== Soyasaponin Ba ==

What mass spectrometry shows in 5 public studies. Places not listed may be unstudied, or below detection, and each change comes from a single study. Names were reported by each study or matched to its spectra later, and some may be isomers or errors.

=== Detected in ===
  root (Medicago sativa); 2 studies
  leaf (Medicago sativa); 1 study

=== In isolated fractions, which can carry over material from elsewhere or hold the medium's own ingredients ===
  root, root exudates (Glycine max); 1 study

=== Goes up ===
  mucus layer scraped from the distal colon of mice | 4-day antibiotics vs untreated, distal colon | 18x (n=8)
  mucus layer scraped from the mid colon of mice | 4-day antibiotics vs untreated, mid colon | 59x (n=8)
  mucus layer scraped from the proximal colon of mice | 4-day antibiotics vs untreated, proximal colon | 16x (n=8)